## PE O-18:2_22:6

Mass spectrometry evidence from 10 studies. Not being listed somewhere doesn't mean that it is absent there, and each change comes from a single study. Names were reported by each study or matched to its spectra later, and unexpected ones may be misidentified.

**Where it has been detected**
blood plasma (Homo sapiens) [2 studies]
kidney (Mus musculus) [2 studies]
NCI-H460 cells (Homo sapiens) [1 study]
corpus callosum (Homo sapiens) [1 study]
duodenal contents (Mus musculus) [1 study]
jejunal contents (Mus musculus) [1 study]
ileal contents (Mus musculus) [1 study]
colon contents (Mus musculus) [1 study]
cancer-associated adipocytes (Mus musculus) [1 study]
heart (Mus musculus) [1 study]
alveolar macrophages (Mus musculus) [1 study]

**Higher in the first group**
citrate blood plasma from adults | critical vs non-critical COVID-19 | 1.6× (n=18)

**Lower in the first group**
kidneys of male C57BL/6J mice | ischemia-reperfusion injury (45 days) vs uninjured, young mice | 1.5× (n=3)
kidneys of male C57BL/6J mice | ischemia-reperfusion injury (45 days) vs uninjured, aged mice | 2.3× (n=3)